TG 56:11

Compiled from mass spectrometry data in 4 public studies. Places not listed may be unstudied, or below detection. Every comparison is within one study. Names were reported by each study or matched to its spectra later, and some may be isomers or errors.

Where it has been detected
- young adult (Caenorhabditis elegans) | 1 study
- cultured cells (Chaetoceros tenuissimus) | 1 study
- blood plasma (Gadus morhua) | 1 study
- ocean water column (microbial community) | 1 study